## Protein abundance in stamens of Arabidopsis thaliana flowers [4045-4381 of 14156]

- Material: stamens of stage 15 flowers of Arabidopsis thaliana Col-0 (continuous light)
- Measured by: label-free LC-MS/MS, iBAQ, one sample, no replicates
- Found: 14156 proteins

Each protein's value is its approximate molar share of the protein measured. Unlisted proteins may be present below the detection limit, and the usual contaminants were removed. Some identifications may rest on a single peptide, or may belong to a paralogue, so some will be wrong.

| rank | gene | protein name | abundance (ppm) |
| --- | --- | --- | --- |
| 4045 | At4g31490 | Coatomer subunit beta-2 | 25 |
| 4046 | IMPL1 | Phosphatase IMPL1, chloroplastic | 25 |
| 4047 | PGR5 | Protein PROTON GRADIENT REGULATION 5, chloroplastic | 25 |
| 4048 | MSSP3 | Monosaccharide-sensing protein 3 | 25 |
| 4049 | PP2AB1 | Serine/threonine protein phosphatase 2A 55 kDa regulatory subunit B alpha isoform | 25 |
| 4050 | SAE1B-2 |  | 25 |
| 4051 | VIPP1 | Membrane-associated protein VIPP1, chloroplastic | 25 |
| 4052 | At1g02080 | Uncharacterized protein At1g02080 | 25 |
| 4053 | At1g48170 | Proteasome assembly chaperone | 25 |
| 4054 | AAP4 | Amino acid permease 4 | 25 |
| 4055 | UCC3 | Uclacyanin-3 | 25 |
| 4056 | PER21 | Peroxidase 21 | 25 |
| 4057 | At4g24730 | Manganese-dependent ADP-ribose/CDP-alcohol diphosphatase | 25 |
| 4058 | COG8 | Conserved oligomeric Golgi complex subunit 8 | 25 |
| 4059 | At1g43910 | AAA-ATPase At1g43910 | 25 |
| 4060 | TOC33 | Translocase of chloroplast 33, chloroplastic | 25 |
| 4061 | SRP14 | Signal recognition particle 14 kDa protein | 25 |
| 4062 | At5g01800 | Pulmonary surfactant-associated protein B | 25 |
| 4063 | PCO4 | Plant cysteine oxidase 4 | 25 |
| 4064 | SYNO | Asparagine--tRNA ligase, chloroplastic/mitochondrial | 25 |
| 4065 | SHL | Chromatin remodeling protein SHL | 25 |
| 4066 | At3g07180 | GPI transamidase component PIG-S-like protein | 25 |
| 4067 | AT2G17930 |  | 25 |
| 4068 | At5g38640 | Translation initiation factor eIF2B subunit delta | 25 |
| 4069 | At1g51730 | Ubiquitin-conjugating enzyme family protein | 25 |
| 4070 | NPG1 | Protein NPG1 | 25 |
| 4071 | At5g07910 | Leucine-rich repeat (LRR) family protein | 25 |
| 4072 | At3g01590 | glucose-6-phosphate 1-epimerase | 25 |
| 4073 | TET15 | Tetraspanin-15 | 25 |
| 4074 | AGC1-5 | Serine/threonine-protein kinase AGC1-5 | 25 |
| 4075 | APE1 |  | 25 |
| 4076 | At5g17010 | D-xylose-proton symporter-like 2 | 25 |
| 4077 | TRM112A | Multifunctional methyltransferase subunit TRM112 homolog A | 25 |
| 4078 | PP2A3 | Serine/threonine-protein phosphatase PP2A-3 catalytic subunit | 25 |
| 4079 | S-ACP-DES5 | Stearoyl-[acyl-carrier-protein] 9-desaturase 5, chloroplastic | 25 |
| 4080 | SAD2 | Importin beta-like SAD2 | 25 |
| 4081 | At1g71240 | Chromosome-partitioning protein, putative (DUF639) | 25 |
| 4082 | MSRA5 | Peptide methionine sulfoxide reductase A5 | 25 |
| 4083 | At3g19230 | Malectin-like domain-containing protein | 25 |
| 4084 | At4g25680 | PPPDE domain-containing protein | 25 |
| 4085 | KCS17 | 3-ketoacyl-CoA synthase 17 | 25 |
| 4086 | At2g26390 | Serpin-Z3 | 25 |
| 4087 | AT4G20760 |  | 25 |
| 4088 | ARAD1 | Probable arabinosyltransferase ARAD1 | 24 |
| 4089 | At5g51880 | Fe2OG dioxygenase domain-containing protein | 24 |
| 4090 | CPK21 | Calcium-dependent protein kinase 21 | 24 |
| 4091 | RPL21M | Large ribosomal subunit protein bL21m | 24 |
| 4092 | EXPB3 | Expansin-B3 | 24 |
| 4093 | VTE6 | Protein VTE6, chloroplastic | 24 |
| 4094 | ASA1 | Anthranilate synthase alpha subunit 1, chloroplastic | 24 |
| 4095 | LUT2 | Lycopene epsilon cyclase, chloroplastic | 24 |
| 4096 | At4g18810 | NAD(P)-binding Rossmann-fold superfamily protein | 24 |
| 4097 | At3g62560 | small monomeric GTPase | 24 |
| 4098 | MOCS2 | Molybdopterin synthase catalytic subunit | 24 |
| 4099 | RPS29A | Small ribosomal subunit protein uS14z/uS14y/uS14x | 24 |
| 4100 | AUX1 | Auxin transporter protein 1 | 24 |
| 4101 | At1g75040 | Pathogenesis-related protein 5 | 24 |
| 4102 | LIP2 | Octanoyltransferase LIP2, mitochondrial | 24 |
| 4103 | AT2G18740 |  | 24 |
| 4104 | CYP71B26 | Cytochrome P450 71B26 | 24 |
| 4105 | At2g40600 | Appr-1-p processing enzyme family protein | 24 |
| 4106 | CRRSP24 | Putative cysteine-rich repeat secretory protein 24 | 24 |
| 4107 | GPX8 | Probable glutathione peroxidase 8 | 24 |
| 4108 | LSM4 | Sm-like protein LSM4 | 24 |
| 4109 | PER22 | Peroxidase 22 | 24 |
| 4110 | At3g63000 | NPL4-like protein 1 | 24 |
| 4111 | U2B'' | U2 small nuclear ribonucleoprotein B'' | 24 |
| 4112 | ACCT1 | Acetyl-CoA acetyltransferase 1 | 24 |
| 4113 | PHF1 | SEC12-like protein 1 | 24 |
| 4114 | NIFU5 | NifU-like protein 5, mitochondrial | 24 |
| 4115 | ALA3 | Phospholipid-transporting ATPase 3 | 24 |
| 4116 | At2g34090 | MEE18 | 24 |
| 4117 | VAMP725 | Vesicle-associated membrane protein 725 | 24 |
| 4118 | ABCC9 | ABC transporter C family member 9 | 24 |
| 4119 | At3g18790 | (thale cress) hypothetical protein | 24 |
| 4120 | AL7 | PHD finger protein ALFIN-LIKE 7 | 24 |
| 4121 | PEPR1 | Leucine-rich repeat receptor-like protein kinase PEPR1 | 24 |
| 4122 | At2g39725 | (thale cress) hypothetical protein | 24 |
| 4123 | GOS12 | Golgi SNAP receptor complex member 1-2 | 24 |
| 4124 | FKBP65 | Peptidyl-prolyl cis-trans isomerase FKBP65 | 24 |
| 4125 | At4g01700 | Glycoside hydrolase family 19 catalytic domain-containing protein | 24 |
| 4126 | At3g62010 | Metal ion-binding protein | 24 |
| 4127 | At2g31060 | Putative GTP-binding protein | 24 |
| 4128 | At1g71480 | Nuclear transport factor 2 (NTF2) family protein | 24 |
| 4129 | At1g75560 | CCHC-type domain-containing protein | 24 |
| 4130 | TAF15B | Transcription initiation factor TFIID subunit 15b | 24 |
| 4131 | At1g66530 | Arginine--tRNA ligase, cytoplasmic | 24 |
| 4132 | RH20 | DEAD-box ATP-dependent RNA helicase 20 | 24 |
| 4133 | At2g37370 | Centrosomal protein of 135 kDa-like protein | 24 |
| 4134 | At1g10850 | Receptor-kinase isolog | 24 |
| 4135 | HSP70-15 | Heat shock 70 kDa protein 15 | 24 |
| 4136 | At3g52640/At3g52650 | Nicastrin | 24 |
| 4137 | AT5G58740 |  | 24 |
| 4138 | GC5 | Golgin candidate 5 | 24 |
| 4139 | UGT80B1 | Sterol 3-beta-glucosyltransferase UGT80B1 | 24 |
| 4140 | LPAT5 | Probable 1-acyl-sn-glycerol-3-phosphate acyltransferase 5 | 24 |
| 4141 | SEC3A | Exocyst complex component SEC3A | 24 |
| 4142 | ABCI8 | Iron-sulfur cluster assembly SufBD family protein ABCI8, chloroplastic | 24 |
| 4143 | At2g15910 | Diphthamide biosynthesis protein 3 | 24 |
| 4144 | At1g20132 | GDSL-like Lipase/Acylhydrolase superfamily protein | 24 |
| 4145 | AERO2 | Endoplasmic reticulum oxidoreductin-2 | 24 |
| 4146 | At2g01600 | Putative clathrin assembly protein At2g01600 | 24 |
| 4147 | CEL2 | Endoglucanase 1 | 24 |
| 4148 | CCB1 | Protein COFACTOR ASSEMBLY OF COMPLEX C SUBUNIT B CCB1, chloroplastic | 24 |
| 4149 | RPS15AE | Small ribosomal subunit protein uS8my | 24 |
| 4150 | At5g53180 | Polypyrimidine tract-binding protein homolog 2 | 24 |
| 4151 | AHA4 | ATPase 4, plasma membrane-type | 24 |
| 4152 | At1g07360 | Zinc finger CCCH domain-containing protein 4 | 24 |
| 4153 | At2g18510 | Splicing factor 3B subunit 4 | 24 |
| 4154 | ZEU1 | Thymidylate kinase | 24 |
| 4155 | RPS20 | Small ribosomal subunit protein bS20c | 24 |
| 4156 | FPF1 | Flowering-promoting factor 1 | 24 |
| 4157 | SCPL50 | Serine carboxypeptidase-like 50 | 24 |
| 4158 | FKBP13 | Peptidyl-prolyl cis-trans isomerase FKBP13, chloroplastic | 24 |
| 4159 | SPP | Stromal processing peptidase, chloroplastic | 24 |
| 4160 | At3g51140 | DnaJ (DUF3353) | 24 |
| 4161 | At5g15870 | glucan endo-1,3-beta-D-glucosidase | 24 |
| 4162 | GLN1-4 | Glutamine synthetase cytosolic isozyme 1-4 | 24 |
| 4163 | SH3P3 | SH3 domain-containing protein 3 | 24 |
| 4164 | RAF1.1 | Rubisco accumulation factor 1.1, chloroplastic | 24 |
| 4165 | GSTT3 | Glutathione S-transferase T3 | 24 |
| 4166 | SMD3A | Small nuclear ribonucleoprotein SmD3a | 24 |
| 4167 | AT5G08450 |  | 24 |
| 4168 | At1g22430 | Alcohol dehydrogenase-like 1 | 24 |
| 4169 | At1g56000 | FAD/NAD(P)-binding oxidoreductase family protein | 24 |
| 4170 | MBF1A | Multiprotein-bridging factor 1a | 23 |
| 4171 | At2g27260 | (thale cress) hypothetical protein | 23 |
| 4172 | ADT6 | Arogenate dehydratase/prephenate dehydratase 6, chloroplastic | 23 |
| 4173 | STY8 | Serine/threonine-protein kinase STY8 | 23 |
| 4174 | OXA1L | Mitochondrial inner membrane protein OXA1-like | 23 |
| 4175 | SUMO2 | Small ubiquitin-related modifier 2 | 23 |
| 4176 | PHOT1 | Phototropin-1 | 23 |
| 4177 | At3g19990 | Uncharacterized protein At3g19990 | 23 |
| 4178 | SCAMP2 | Secretory carrier-associated membrane protein 2 | 23 |
| 4179 | At1g16870 | Small ribosomal subunit protein mS29 | 23 |
| 4180 | At1g07220 | F10K1.7 protein | 23 |
| 4181 | COB | Protein COBRA | 23 |
| 4182 | RPL2-C | Large ribosomal subunit protein uL2my, C-terminal part | 23 |
| 4183 | At4g15545 | Uncharacterized protein At4g15545 | 23 |
| 4184 | PUX7 | Plant UBX domain-containing protein 7 | 23 |
| 4185 | COBL11 | COBRA-like protein 11 | 23 |
| 4186 | COG2 | Conserved oligomeric Golgi complex subunit 2 | 23 |
| 4187 | At2g47010 | Calcium/calcium/calmodulin-dependent Serine/Threonine-kinase | 23 |
| 4188 | PER52 | Peroxidase 52 | 23 |
| 4189 | COG6 | Conserved oligomeric Golgi complex subunit 6 | 23 |
| 4190 | BAK1 | BRASSINOSTEROID INSENSITIVE 1-associated receptor kinase 1 | 23 |
| 4191 | ELD1 | Glycosyltransferase-like KOBITO 1 | 23 |
| 4192 | ACBP1 | Acyl-CoA-binding domain-containing protein 1 | 23 |
| 4193 | sks13 |  | 23 |
| 4194 | WNK6 | Probable serine/threonine-protein kinase WNK6 | 23 |
| 4195 | At1g78800 | Alpha-1,3/1,6-mannosyltransferase ALG2 | 23 |
| 4196 | At2g04650 | Uncharacterized protein | 23 |
| 4197 | CKA3 | Casein kinase II subunit alpha-3 | 23 |
| 4198 | At5g52410 | Oxidoreductase/transition metal ion-binding protein | 23 |
| 4199 | TIC21 | Protein TIC 21, chloroplastic | 23 |
| 4200 | EXO70A1 | Exocyst complex component EXO70A1 | 23 |
| 4201 | GAPCP2 | Glyceraldehyde-3-phosphate dehydrogenase GAPCP2, chloroplastic | 23 |
| 4202 | DJA6 | Chaperone protein dnaJ A6, chloroplastic | 23 |
| 4203 | PMEI5 | Pectinesterase inhibitor 5 | 23 |
| 4204 | At3g62180 | Plant invertase/pectin methylesterase inhibitor superfamily protein | 23 |
| 4205 | PRF3 | Profilin-3 | 23 |
| 4206 | RPL10 | Large ribosomal subunit protein uL10c | 23 |
| 4207 | QPT | Nicotinate-nucleotide pyrophosphorylase [carboxylating], chloroplastic | 23 |
| 4208 | ALB4 | ALBINO3-like protein 1, chloroplastic | 23 |
| 4209 | UBC32 | Ubiquitin-conjugating enzyme E2 32 | 23 |
| 4210 | At3g48980 | Uncharacterized protein At3g48980 | 23 |
| 4211 | GCD1 | Small ribosomal subunit protein mS75 | 23 |
| 4212 | At3g18270 | Dipeptide epimerase | 23 |
| 4213 | IPK2a | Inositol polyphosphate multikinase alpha | 23 |
| 4214 | CNX3 | Cyclic pyranopterin monophosphate synthase, mitochondrial | 23 |
| 4215 | GB1 | Guanine nucleotide-binding protein subunit beta | 23 |
| 4216 | LSM8 | Sm-like protein LSM8 | 23 |
| 4217 | EDR2 | Protein ENHANCED DISEASE RESISTANCE 2 | 23 |
| 4218 | At1g65220 | W2 domain-containing protein | 23 |
| 4219 | HO1 | Heme oxygenase 1, chloroplastic | 23 |
| 4220 | At2g25670 | (thale cress) hypothetical protein | 23 |
| 4221 | AT4G17140 |  | 23 |
| 4222 | LST8-1 | Target of rapamycin complex subunit LST8-1 | 23 |
| 4223 | NUA | Nuclear-pore anchor | 23 |
| 4224 | RANBPM | Ran-binding protein M homolog | 23 |
| 4225 | RPSaB | Small ribosomal subunit protein uS2y | 23 |
| 4226 | At2g33585 | Subtilisin-like protease | 23 |
| 4227 | At1g65010 | Putative WEB family protein At1g65010, chloroplastic | 23 |
| 4228 | PAE5 | Pectin acetylesterase 5 | 23 |
| 4229 | PRDA1 | Protein PEP-RELATED DEVELOPMENT ARRESTED 1, chloroplastic | 23 |
| 4230 | At5g28740 | Uncharacterized protein | 23 |
| 4231 | PGRL1A | PGR5-like protein 1A, chloroplastic | 23 |
| 4232 | AT1G34220 |  | 23 |
| 4233 | SKS1 | Monocopper oxidase-like protein SKS1 | 23 |
| 4234 | At2g32600 | At2g32600/T26B15.16 | 23 |
| 4235 | AT1G56050 |  | 23 |
| 4236 | At2g27140 | At2g27140 | 23 |
| 4237 | GIF2 | GRF1-interacting factor 2 | 23 |
| 4238 | TUBB8 | Tubulin beta-8 chain | 23 |
| 4239 | ABC1K3 | Protein ACTIVITY OF BC1 COMPLEX KINASE 3, chloroplastic | 23 |
| 4240 | PDLP3 | Plasmodesmata-located protein 3 | 23 |
| 4241 | SG1 | protein SLOW GREEN 1, chloroplastic | 22 |
| 4242 | GPX3 | Probable glutathione peroxidase 3, mitochondrial | 22 |
| 4243 | TPR4 | Topless-related protein 4 | 22 |
| 4244 | RPS9M | Small ribosomal subunit protein uS9m | 22 |
| 4245 | PUB4 | U-box domain-containing protein 4 | 22 |
| 4246 | ROPGEF9 | Rop guanine nucleotide exchange factor 9 | 22 |
| 4247 | BON2 | Protein BONZAI 2 | 22 |
| 4248 | MTN2 | 5'-methylthioadenosine/S-adenosylhomocysteine nucleosidase | 22 |
| 4249 | At1g43630 | Plant/protein (DUF793) | 22 |
| 4250 | At5g14170 | SWI/SNF complex component SNF12 homolog | 22 |
| 4251 | U2AF65B | Splicing factor U2af large subunit B | 22 |
| 4252 | ECI3 | Enoyl-CoA delta isomerase 3 | 22 |
| 4253 | At3g16200 | DNA-directed RNA polymerase subunit beta | 22 |
| 4254 | SWEET13 | Bidirectional sugar transporter SWEET13 | 22 |
| 4255 | At5g22480 | Zinc finger ZPR1-type domain-containing protein | 22 |
| 4256 | CURT1C | Protein CURVATURE THYLAKOID 1C, chloroplastic | 22 |
| 4257 | At3g15810 | Protein LURP-one-related 12 | 22 |
| 4258 | QQT2 | GPN-loop GTPase QQT2 | 22 |
| 4259 | KNAT4 | Homeobox protein knotted-1-like 4 | 22 |
| 4260 | GPC1 | Glycerophosphocholine acyltransferase 1 | 22 |
| 4261 | At2g33630 | 3-beta hydroxysteroid dehydrogenase/isomerase domain-containing protein | 22 |
| 4262 | At5g24460 | Uncharacterized protein | 22 |
| 4263 | AHL | 3',5'-bisphosphate nucleotidase AHL | 22 |
| 4264 | At4g02360 | T14P8.17 | 22 |
| 4265 | At2g24370 | RING-type E3 ubiquitin transferase | 22 |
| 4266 | LCKB2 | Sphingoid long-chain bases kinase 2, mitochondrial | 22 |
| 4267 | At1g07790 | Histone H2B.1 | 22 |
| 4268 | AMI1 | Amidase 1 | 22 |
| 4269 | PVA42 | Vesicle-associated protein 4-2 | 22 |
| 4270 | CPN10-1 | 10 kDa chaperonin 1, chloroplastic | 22 |
| 4271 | ECH | Golgi apparatus membrane protein-like protein ECHIDNA | 22 |
| 4272 | THA8L | Protein THYLAKOID ASSEMBLY 8-like, chloroplastic | 22 |
| 4273 | At1g06840 | Probable LRR receptor-like serine/threonine-protein kinase At1g06840 | 22 |
| 4274 | CDC5 | Cell division cycle 5-like protein | 22 |
| 4275 | BGAL15 | Beta-galactosidase 15 | 22 |
| 4276 | HOS15 | WD40 repeat-containing protein HOS15 | 22 |
| 4277 | bVPE | Vacuolar-processing enzyme beta-isozyme | 22 |
| 4278 | At2g30170 | Probable protein phosphatase 2C 26 | 22 |
| 4279 | HDA5 | Histone deacetylase 5 | 22 |
| 4280 | At1g77060 | Carboxyvinyl-carboxyphosphonate phosphorylmutase, chloroplastic | 22 |
| 4281 | APF1 | Aspartyl protease family protein 1 | 22 |
| 4282 | HMGCL | Hydroxymethylglutaryl-CoA lyase, mitochondrial | 22 |
| 4283 | LOG2 | Probable E3 ubiquitin-protein ligase LOG2 | 22 |
| 4284 | At3g02420 | AT3g02420/F16B3_5 | 22 |
| 4285 | At3g60510 | 3-hydroxyisobutyryl-CoA hydrolase-like protein 1, mitochondrial | 22 |
| 4286 | TBL38 |  | 22 |
| 4287 | EBS | Chromatin remodeling protein EBS | 22 |
| 4288 | CTL1 | Chitinase-like protein 1 | 22 |
| 4289 | SBTI1.1 | Subtilisin-like protease SBT1.1 | 22 |
| 4290 | At3g62370 | AT3G62370 protein | 22 |
| 4291 | HSP90-3 | Heat shock protein 90-3 | 22 |
| 4292 | At1g20970 | Calponin-like domain protein | 22 |
| 4293 | TIG | Trigger factor-like protein TIG, Chloroplastic | 22 |
| 4294 | At4g00780 | MATH domain-containing protein | 22 |
| 4295 | PAE9 | Pectin acetylesterase 9 | 22 |
| 4296 | TIC214 | Protein TIC 214 | 22 |
| 4297 | MSI3 | WD-40 repeat-containing protein MSI3 | 22 |
| 4298 | ECA3 | Calcium-transporting ATPase 3, endoplasmic reticulum-type | 22 |
| 4299 | At5g27670 | Probable histone H2A.5 | 22 |
| 4300 | At5g27410 | Branched-chain-amino-acid aminotransferase-like protein 2 | 22 |
| 4301 | OMA1 | Mitochondrial metalloendopeptidase OMA1 | 22 |
| 4302 | ABA4 | Protein ABA DEFICIENT 4, chloroplastic | 22 |
| 4303 | GT7 | Putative glycosyltransferase 7 | 22 |
| 4304 | At1g80930 | At1g80930/F23A5_23 | 22 |
| 4305 | SMT3 | 24-methylenesterol C-methyltransferase 3 | 22 |
| 4306 | At2g34300 | Probable methyltransferase PMT25 | 22 |
| 4307 | At4g08350 | Putative transcription elongation factor SPT5 homolog 1 | 22 |
| 4308 | At1g20120 | GDSL esterase/lipase At1g20120 | 22 |
| 4309 | C/VIF1 | Cell wall / vacuolar inhibitor of fructosidase 1 | 22 |
| 4310 | NIR1 | Ferredoxin--nitrite reductase, chloroplastic | 22 |
| 4311 | At3g09800 | Coatomer subunit zeta-2 | 22 |
| 4312 | PA200 | Proteasome activator subunit 4 | 22 |
| 4313 | DGS1 | Protein DGS1, mitochondrial | 22 |
| 4314 | VPS39 | Vacuolar sorting protein 39 | 22 |
| 4315 | UDP-GALT1 | UDP-galactose transporter 1 | 22 |
| 4316 | At4g27350 | Membrane lipoprotein lipid attachment site-like protein, putative (DUF1223) | 22 |
| 4317 | ALDH22A1 | Aldehyde dehydrogenase 22A1 | 22 |
| 4318 | At3g03330 | AT3g03330/T21P5_25 | 22 |
| 4319 | At5g60510 | Dehydrodolichyl diphosphate synthase 8 | 22 |
| 4320 | MSRB3 | Peptide methionine sulfoxide reductase B3 | 22 |
| 4321 | PABN2 | Polyadenylate-binding protein 2 | 22 |
| 4322 | NADK3 | NADH kinase | 22 |
| 4323 | ATEXO70D2 |  | 22 |
| 4324 | At1g78490 | CYP708A3 | 22 |
| 4325 | At3g52920 | Uncharacterized protein At3g52920 | 22 |
| 4326 | At1g76200 | NADH dehydrogenase [ubiquinone] 1 beta subcomplex subunit 2 | 22 |
| 4327 | At1g66900 | (thale cress) hypothetical protein | 22 |
| 4328 | At3g22750 | non-specific serine/threonine protein kinase | 22 |
| 4329 | MSRA3 | Peptide methionine sulfoxide reductase A3 | 22 |
| 4330 | At5g42765 | Uncharacterized protein | 22 |
| 4331 | At4g27120 | DDRGK domain-containing protein 1 | 22 |
| 4332 | At4g24860 | P-loop containing nucleoside triphosphate hydrolases superfamily protein | 22 |
| 4333 | At2g44510 | Protein BCCIP homolog | 22 |
| 4334 | At2g03820 | 60S ribosomal export protein NMD3 | 22 |
| 4335 | MitHPPK/DHPS | Folate synthesis bifunctional protein, mitochondrial | 22 |
| 4336 | At5g09620 | Octicosapeptide/Phox/Bem1p family protein | 22 |
| 4337 | LIL3.2 | Light-harvesting complex-like protein 3 isotype 2, chloroplastic | 22 |
| 4338 | ABCB28 | ABC transporter B family member 28 | 22 |
| 4339 | XI-J | Myosin-16 | 22 |
| 4340 | At5g49540 | ER membrane protein complex subunit 6 | 21 |
| 4341 | At3g32930 | 6,7-dimethyl-8-ribityllumazine synthase | 21 |
| 4342 | COX11 | Cytochrome c oxidase assembly protein COX11, mitochondrial | 21 |
| 4343 | At5g65840 | Thioredoxin superfamily protein | 21 |
| 4344 | CBP20 | Nuclear cap-binding protein subunit 2 | 21 |
| 4345 | MIP3 | Sec1 family domain-containing protein MIP3 | 21 |
| 4346 | PLGG1 | Plastidal glycolate/glycerate translocator 1, chloroplastic | 21 |
| 4347 | NFS2 | Cysteine desulfurase 1, chloroplastic | 21 |
| 4348 | FAD6 | Omega-6 fatty acid desaturase, chloroplastic | 21 |
| 4349 | CLPC2 | Chaperone protein ClpC2, chloroplastic | 21 |
| 4350 | At1g55890 | Small ribosomal subunit protein mS78 (rPPR3a) | 21 |
| 4351 | UGT79B3 | UDP-glycosyltransferase 79B3 | 21 |
| 4352 | PHOT2 | Phototropin-2 | 21 |
| 4353 | QUA2 | Probable pectin methyltransferase QUA2 | 21 |
| 4354 | TOL3 | TOM1-like protein 3 | 21 |
| 4355 | At3g24040 | Glycosyltransferase | 21 |
| 4356 | At5g34940 | Heparanase-like protein 3 | 21 |
| 4357 | CRT3 | Calreticulin-3 | 21 |
| 4358 | At4g12300 | Cytochrome P450 | 21 |
| 4359 | At1g29840 | Alpha/beta-Hydrolases superfamily protein | 21 |
| 4360 | AT4G22720 |  | 21 |
| 4361 | IQD2 | Protein IQ-DOMAIN 2 | 21 |
| 4362 | At3g15610 | Serine-threonine kinase receptor-associated protein | 21 |
| 4363 | At3g23310 | non-specific serine/threonine protein kinase | 21 |
| 4364 | MFDX1 | Adrenodoxin-like protein 1, mitochondrial | 21 |
| 4365 | PAGR | Protein PECTIC ARABINOGALACTAN SYNTHESIS-RELATED | 21 |
| 4366 | PSRP5 | Large ribosomal subunit protein cL37 | 21 |
| 4367 | AT5G23200 |  | 21 |
| 4368 | At3g53390 | Transducin/WD40 repeat-like superfamily protein | 21 |
| 4369 | SAMC1 | S-adenosylmethionine carrier 1, chloroplastic/mitochondrial | 21 |
| 4370 | HSP90-4 | Heat shock protein 90-4 | 21 |
| 4371 | ALY4 | THO complex subunit 4D | 21 |
| 4372 | INH3 | Protein phosphatase 1 regulatory subunit INH3 | 21 |
| 4373 | MRPL11 |  | 21 |
| 4374 | At3g52570 | AT3g52570/F22O6_50 | 21 |
| 4375 | At5g64270 | Nuclear protein-like | 21 |
| 4376 | FC1 | Ferrochelatase-1, chloroplastic/mitochondrial | 21 |
| 4377 | At4g22530 | S-adenosyl-L-methionine-dependent methyltransferases superfamily protein | 21 |
| 4378 | SCPL27 | Serine carboxypeptidase-like 27 | 21 |
| 4379 | TTM1 | Inorganic pyrophosphatase TTM1 | 21 |
| 4380 | NIC1 | Nicotinamidase 1 | 21 |
| 4381 | KING1 | SNF1-related protein kinase regulatory subunit gamma-1 | 21 |